Liver metabolites of wild-type male mice on a standard diet (rows 1–340 of 680)

Livers were taken from adult male wild-type C57BL/6J mice fed a standard rodent diet and profiled by untargeted LC-MS. The animals served as controls in a study of NQO1-transgenic mice. Tissues were collected after a 24-hour fast followed by 3 hours of refeeding.

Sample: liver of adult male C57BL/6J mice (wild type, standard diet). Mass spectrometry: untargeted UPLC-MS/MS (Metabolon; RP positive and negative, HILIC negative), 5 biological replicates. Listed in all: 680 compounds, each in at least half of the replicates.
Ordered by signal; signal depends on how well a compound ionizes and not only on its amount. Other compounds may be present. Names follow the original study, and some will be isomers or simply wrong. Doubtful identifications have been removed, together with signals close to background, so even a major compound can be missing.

| Name | Found in |
| --- | --- |
| Malic acid | 5/5 |
| Palmitic acid | 5/5 |
| Oleic acid or Vaccenic acid | 5/5 |
| Glucose | 5/5 |
| Linoleic acid | 5/5 |
| Lactic acid | 5/5 |
| Proline | 5/5 |
| Choline | 5/5 |
| Alanine | 5/5 |
| Taurine | 5/5 |
| Maltotriose | 5/5 |
| Glutamine | 5/5 |
| Maltose | 5/5 |
| Xanthine | 5/5 |
| Palmitoleic acid | 5/5 |
| Nicotinamide | 5/5 |
| Leucine | 5/5 |
| Ribulonic acid or Xylulonic acid or Lyxonic acid | 5/5 |
| Threonic acid | 5/5 |
| Glutamic acid | 5/5 |
| Gulonic acid | 5/5 |
| Stearic acid | 5/5 |
| PC 16:0_18:2 | 5/5 |
| Phosphate | 5/5 |
| Carnitine | 5/5 |
| Phenylalanine | 5/5 |
| PC 16:0_20:4 | 5/5 |
| Hypoxanthine | 5/5 |
| Betaine | 5/5 |
| Lysine | 5/5 |
| PC 16:0_22:6 | 5/5 |
| PC 16:0_18:1 | 5/5 |
| Valine | 5/5 |
| PC 18:0_20:4 | 5/5 |
| Creatine | 5/5 |
| Isoleucine | 5/5 |
| PC 18:0_18:2 | 5/5 |
| Maltotetraose | 5/5 |
| DG 18:1_18:2 | 5/5 |
| Glutathione | 5/5 |
| Phosphocholine | 5/5 |
| SM 18:1;O2/22:0 | 5/5 |
| Ornithine | 5/5 |
| Threonine | 5/5 |
| Mannose | 5/5 |
| Methionine | 5/5 |
| LPC 16:0 | 5/5 |
| FA 18:3 | 5/5 |
| Glyceric acid | 5/5 |
| 2-Hydroxyglutaric acid | 5/5 |
| alpha-Tocopherol | 5/5 |
| Glycerophosphocholine | 5/5 |
| DG 16:0_18:2 | 5/5 |
| MG 18:1 | 5/5 |
| Serine | 5/5 |
| SM 18:1;O2/24:1 or SM 18:2;O2/24:0 | 5/5 |
| Uridine | 5/5 |
| PE 18:0_20:4 | 5/5 |
| Orotic acid | 5/5 |
| Allantoin | 5/5 |
| Aspartic acid | 5/5 |
| Arabonic acid or Xylonic acid | 5/5 |
| Myristic acid | 5/5 |
| PC 18:0_22:6 | 5/5 |
| DG 18:1_18:1 | 5/5 |
| Glutathione disulfide | 5/5 |
| MG 16:0 | 5/5 |
| Asparagine | 5/5 |
| Inosine | 5/5 |
| Fructose | 5/5 |
| Glycine | 5/5 |
| PE 16:0_22:6 | 5/5 |
| Fumaric acid | 5/5 |
| Erythronic acid | 5/5 |
| Glucuronic acid | 5/5 |
| MG 18:2 | 5/5 |
| DG 18:2_18:2 | 5/5 |
| DG 18:2_20:4 | 5/5 |
| Tyrosine | 5/5 |
| Retinol | 5/5 |
| N-Acetylglutamic acid | 5/5 |
| Docosahexaenoic acid | 5/5 |
| DG 18:2_22:6 | 5/5 |
| DG 34:3 | 5/5 |
| PI 18:0_20:4 | 5/5 |
| PC 16:1_18:2 | 5/5 |
| Cer 18:1;O2/16:0 | 5/5 |
| Cholesterol | 5/5 |
| FA 20:1 | 5/5 |
| PC 18:0_18:1 | 5/5 |
| LPC 18:0 | 5/5 |
| Sedoheptulose | 5/5 |
| DG 18:1_20:4 | 5/5 |
| Taurocholic acid | 5/5 |
| Gluconic acid | 5/5 |
| PE 16:0_20:4 | 5/5 |
| DG 18:2_18:3 | 5/5 |
| PC 16:0_16:0 | 5/5 |
| Tryptophan | 5/5 |
| DG 16:0_18:1 | 5/5 |
| PC 18:1_18:2 | 5/5 |
| Cytidine | 5/5 |
| PC 18:2_20:4 | 5/5 |
| PC 18:1_22:6 | 5/5 |
| SM 34:1;O2 | 5/5 |
| PC 18:2_18:2 | 5/5 |
| Ribose | 5/5 |
| PE 18:0_22:6 | 5/5 |
| PS 18:0_20:4 | 5/5 |
| Dimethylglycine | 5/5 |
| Ergothioneine | 5/5 |
| Sulfate | 5/5 |
| Glycerol | 5/5 |
| PE 18:1_20:4 | 5/5 |
| FA 20:3 | 5/5 |
| 3,4-Dihydroxybutyric acid | 5/5 |
| PC 16:0_16:1 | 5/5 |
| Galactonic acid | 5/5 |
| Histidine | 5/5 |
| Methylmalonic acid | 5/5 |
| 2-Hydroxybutyric acid or 2-Hydroxyisobutyric acid | 5/5 |
| EPA | 5/5 |
| Pyroglutamic acid | 5/5 |
| DG 16:1_18:1 | 5/5 |
| DG 16:0_22:6 | 5/5 |
| Sphingosine | 5/5 |
| DG 18:0_20:4 | 5/5 |
| Cysteine-glutathione disulfide | 5/5 |
| PE 16:0_18:2 | 5/5 |
| DG 16:0_20:4 | 5/5 |
| PE 18:0_18:2 | 5/5 |
| Pantothenic acid | 5/5 |
| 1-Pyrroline-5-carboxylic acid | 5/5 |
| Succinic acid | 5/5 |
| Mannitol or Sorbitol | 5/5 |
| Ribonic acid | 4/5 |
| Mannonic acid | 5/5 |
| 5-Aminovaleric acid betaine | 5/5 |
| LPC 18:2 | 5/5 |
| LPC 18:1 | 5/5 |
| PC 16:0_18:3 | 5/5 |
| DG 16:1_20:4 | 5/5 |
| Citrulline | 5/5 |
| Betaine aldehyde | 5/5 |
| PE 18:1_22:6 | 5/5 |
| FA 16:2 | 5/5 |
| N-Acetylglutamine | 5/5 |
| SM 18:1;O2/22:1 or SM 18:2;O2/22:0 or SM 16:1;O2/24:1 | 5/5 |
| Glycerophosphoglycerol | 5/5 |
| Cer 18:1;O2/22:1 | 5/5 |
| FA 22:4 | 5/5 |
| beta-Muricholic acid | 5/5 |
| Cer 42:3;O2 | 5/5 |
| FA 14:1 | 5/5 |
| DG 16:1_18:2 | 5/5 |
| Adenine | 5/5 |
| FA 22:5 | 5/5 |
| Urea | 5/5 |
| Pimeloylcarnitine or 3-Methyladipoylcarnitine | 5/5 |
| 3-Hydroxybutyric acid | 5/5 |
| Ascorbic acid | 5/5 |
| Isocitric acid | 5/5 |
| 2-Hydroxy-3-methylbutyric acid | 5/5 |
| LPE 18:0 | 5/5 |
| LPC 20:4 | 5/5 |
| beta-Alanine | 5/5 |
| Pentadecanoic acid | 5/5 |
| Hydroxyproline | 5/5 |
| N-Acetylhistidine | 5/5 |
| Lauric acid | 5/5 |
| Cer 18:1;O2/20:0 | 5/5 |
| FA 17:1 | 5/5 |
| SM 18:1;O2/24:0 | 5/5 |
| PC 18:1_18:1 | 4/5 |
| Nicotinic acid | 5/5 |
| DG 18:0_18:2 | 4/5 |
| Cysteine | 5/5 |
| 3-Methylhistidine | 5/5 |
| LPE 16:0 | 5/5 |
| MG 16:1 | 5/5 |
| Glutaric acid | 5/5 |
| myo-Inositol | 5/5 |
| PE 18:1_18:2 | 5/5 |
| Arachidic acid | 5/5 |
| Maltopentaose | 5/5 |
| Heptadecanoic acid | 5/5 |
| Citric acid | 5/5 |
| Uracil | 5/5 |
| 5'-Methylthioadenosine | 5/5 |
| Ribitol | 5/5 |
| N-Acetylalanine | 5/5 |
| SM 38:1;O2 | 5/5 |
| Ethylmalonic acid | 5/5 |
| Fructoselysine | 5/5 |
| SM 42:3;O2 | 5/5 |
| Cer 18:2;O2/22:0 | 5/5 |
| CAR 2:0 | 5/5 |
| Glycerol 3-phosphate | 5/5 |
| Stearidonic acid | 5/5 |
| Creatinine | 5/5 |
| Thiamine | 5/5 |
| CAR 4:0;OH | 5/5 |
| Glutarylcarnitine | 5/5 |
| 2,3-Dihydroxybutyric acid | 5/5 |
| PC 16:0_18:0 | 5/5 |
| CAR 6:0;DC | 5/5 |
| AMP | 5/5 |
| N6,N6,N6-Trimethyllysine | 5/5 |
| Pipecolic acid | 5/5 |
| Deoxycarnitine | 5/5 |
| Pantetheine | 5/5 |
| Cystathionine | 5/5 |
| Tauromuricholic acid | 5/5 |
| 2-Aminoadipic acid | 5/5 |
| Cer 18:1;O2/18:0 | 5/5 |
| SM 18:1;O2/23:0 | 5/5 |
| gamma-Glu-Glu | 5/5 |
| Ophthalmic acid | 5/5 |
| Succinylcarnitine | 5/5 |
| LPI 20:4 | 5/5 |
| Hypotaurine | 5/5 |
| Adenosine 2'-phosphate | 5/5 |
| LPE 18:1 | 5/5 |
| MG 20:4 | 5/5 |
| Saccharopine | 5/5 |
| N1-Methyl-4-pyridone-3-carboxamide | 5/5 |
| Imidazolelactic acid | 5/5 |
| 13-HODE or 9-HODE | 5/5 |
| N-Glycolylneuraminic acid | 5/5 |
| PI 16:0_20:4 | 5/5 |
| 1-Methyl-4-imidazoleacetic acid | 5/5 |
| Glycerophosphoethanolamine | 5/5 |
| Phosphoethanolamine | 5/5 |
| 3-Hydroxy-3-methylglutaric acid | 5/5 |
| DG 16:0_18:3 | 5/5 |
| 5-Aminopentanoic acid | 5/5 |
| Arginine | 5/5 |
| LPE 20:4 | 5/5 |
| CMP | 5/5 |
| PC 18:2_18:3 | 5/5 |
| 3-Hydroxyadipic acid | 5/5 |
| Mead acid | 5/5 |
| PE 16:0_18:1 | 5/5 |
| Palmitoylethanolamide | 5/5 |
| MG 22:6 | 5/5 |
| PE P-16:0/20:4 | 5/5 |
| N-Acetylglucosamine or N-Acetylgalactosamine | 5/5 |
| Taurochenodeoxycholic acid | 5/5 |
| FA 22:1 | 5/5 |
| DG 14:0_18:1 or DG 16:0_16:1 | 5/5 |
| Caprylic acid | 5/5 |
| FA 14:2 | 5/5 |
| Taurodeoxycholic acid | 5/5 |
| LPC 16:1 | 5/5 |
| Homocitrulline | 5/5 |
| CAR 3:0 | 5/5 |
| DG 18:1_18:3 | 5/5 |
| DG 18:0_22:6 | 5/5 |
| Sarcosine | 5/5 |
| SM 18:1;O2/18:0 | 5/5 |
| Glycerophosphoinositol | 5/5 |
| Methylsuccinic acid | 5/5 |
| ADP-ribose | 5/5 |
| Pantetheine 4'-phosphate | 5/5 |
| Trimethylamine N-oxide | 5/5 |
| Sphinganine | 5/5 |
| Pterin | 5/5 |
| SM 18:0;O2/16:0 | 5/5 |
| S-Methylglutathione | 5/5 |
| Cer 18:0;O2/16:0 | 5/5 |
| PI 18:1_20:4 | 5/5 |
| 1-Methylhistidine | 5/5 |
| Caproic acid | 5/5 |
| N6-Methyllysine | 5/5 |
| CMP-N-acetylneuraminic acid | 5/5 |
| 12-HETE | 5/5 |
| CAR 3:0;DC | 5/5 |
| HexCer 18:1;O2/16:0 | 5/5 |
| Ribulose or Xylulose | 5/5 |
| Xanthosine | 5/5 |
| PI 16:0_18:2 | 5/5 |
| PE P-18:0/20:4 | 5/5 |
| 2-Oxoglutaric acid | 5/5 |
| PC 14:0_20:4 | 5/5 |
| Cer 18:2;O2/16:0 | 5/5 |
| Thioproline | 5/5 |
| FA 12:1 | 5/5 |
| S-Adenosylhomocysteine | 5/5 |
| 4-Hydroxyphenyllactic acid | 5/5 |
| Cholic acid | 5/5 |
| 3-Phosphoglyceric acid | 5/5 |
| Chenodeoxycholic acid | 5/5 |
| PG 16:0_18:1 | 5/5 |
| Pyridoxal | 5/5 |
| 1-Methylnicotinamide | 5/5 |
| Spermidine | 5/5 |
| Capric acid | 5/5 |
| SM 41:2;O2 | 5/5 |
| 4-(Methylamino)butanoic acid | 5/5 |
| PE 18:2_20:4 | 5/5 |
| alpha-Muricholic acid | 5/5 |
| Dehydroascorbic acid | 5/5 |
| N-Monomethylarginine | 5/5 |
| SM 39:1;O2 | 5/5 |
| 4-Guanidinobutanoic acid | 5/5 |
| N1-Methyl-2-pyridone-5-carboxamide | 5/5 |
| 3-Hydroxyisobutyric acid | 5/5 |
| LPS 18:0 | 5/5 |
| CAR 4:0 | 5/5 |
| PG 16:0_18:2 | 5/5 |
| 3-Aminoisobutyric acid | 5/5 |
| Glutamic acid 5-methyl ester | 5/5 |
| N,N-Dimethylalanine | 3/5 |
| Sphingadienine | 5/5 |
| SM 33:1;O2 | 5/5 |
| 2-Oxoarginine | 5/5 |
| Guanidoacetic acid | 5/5 |
| 4-Pyridoxic acid | 5/5 |
| Butyrylglycine | 5/5 |
| MG 20:3 | 5/5 |
| PC 14:0_16:0 | 5/5 |
| Dihydroorotic acid | 5/5 |
| Arabitol or Xylitol | 5/5 |
| 1-Ribosylimidazoleacetic acid | 5/5 |
| Pyridoxamine 5'-phosphate | 5/5 |
| MG 18:3 | 5/5 |
| CAR 20:4 | 5/5 |
| Dephospho-CoA | 5/5 |
| PI 18:0_18:2 | 5/5 |
| Formiminoglutamic acid | 5/5 |
| Methionine sulfoxide | 5/5 |
| 3-Methylcytidine | 5/5 |
| Imidazolepropionic acid | 5/5 |
| 16-Hydroxyhexadecanoic acid | 5/5 |
| PE 18:0_18:1 | 5/5 |
| gamma-Carboxyglutamic acid | 5/5 |
| LPI 18:0 | 5/5 |
| N6,N6-Dimethyllysine | 5/5 |
| Adenosine | 5/5 |
| 6-Phosphogluconic acid | 5/5 |

Malic acid, glucose, lactate and long-chain fatty acids lead the list. The prominent maltose, maltotriose and maltotetraose are glycogen breakdown products, and part of this signal may form after collection. Urea-cycle intermediates and taurine-conjugated bile acids such as taurocholic acid are detected, as expected for liver.